## Fecal metabolites of wild greater horseshoe bats (Rhinolophus ferrumequinum), positive-ion LC-MS

Fresh droppings were collected from wild adult male greater horseshoe bats, an insectivorous cave-dwelling species, caught by mist net in northeastern China and released after sampling. Methanol–water extracts were profiled by untargeted reversed-phase liquid chromatography–mass spectrometry in positive ion mode. Bat feces mix undigested insect prey, host secretions such as bile, and gut bacteria, so compounds can come from any of these sources.

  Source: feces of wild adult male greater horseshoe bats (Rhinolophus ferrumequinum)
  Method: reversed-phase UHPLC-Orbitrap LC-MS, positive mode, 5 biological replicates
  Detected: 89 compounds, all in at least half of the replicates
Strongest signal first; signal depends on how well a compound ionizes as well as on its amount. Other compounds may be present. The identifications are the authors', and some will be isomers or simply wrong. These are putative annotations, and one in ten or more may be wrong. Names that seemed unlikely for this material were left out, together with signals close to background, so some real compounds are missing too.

LPC 18:0; CAR 2:0; CAR 16:0; LPC 18:1; Tyrosine; CAR 10:0; CAR 5:0; Choline; CAR 14:0; CAR 12:0; Pantothenic acid; Riboflavin; Cholic acid; CAR 6:0; CAR 4:0;OH; Taurodeoxycholic acid; LPC 20:4; Dimethylarginine; Kynurenic acid; Urocanic acid; Pro-Val; Hypoxanthine; 5'-Methylthioadenosine; Threonine; Alanine; LPE 18:1; Cystine; Aspartic acid; gamma-Glu-Leu; 5-Hydroxyindoleacetic acid.
gamma-Glu-Val; LPE 18:0; Gly-Ile; Phe-Ile; LPE 16:0; N2-Acetylornithine; His-Leu; Val-Glu; Thr-Pro; N1-Acetylspermidine; Methionine sulfoxide; N6-Methyllysine; N8-Acetylspermidine; Glu-Val; Val-Ile; Arg-Leu; 7-Ketolithocholic acid; N6-Acetyllysine; Biliverdin; Nicotinuric acid; Lys-Leu; S-Adenosylhomocysteine; Ile-Ser; Gln-Leu; 12-Ketodeoxycholic acid; Ser-Leu; Pro-Arg; Cytosine; Spermine; Trp-Leu.
Biotin; Phosphate; N-Acetylarginine; Leu-Lys; Phe-Val; Ala-Phe; 3-Hydroxyanthranilic acid; Thymine; Ile-Trp; Val-Thr; Phe-Tyr; Uracil; Stercobilin; CAR 4:0; Phenethylamine; Trp-Arg; Gln-Val; Thr-Trp; N-Acetylphenylalanine; Val-Arg; N1,N12-Diacetylspermine; AMP; Lys-Phe; His-Val; dCMP; Trimethylamine N-oxide; Cysteine; N-Acetylmuramic acid; dAMP.

Lysophosphatidylcholines and a series of acylcarnitines of different chain lengths, from acetylcarnitine to palmitoylcarnitine, dominate the top of the list. Primary and secondary bile acids such as cholic acid, taurodeoxycholic acid and keto-bile acids are also present, as expected for feces. Names come from database matching in an untargeted survey, so individual identifications are tentative.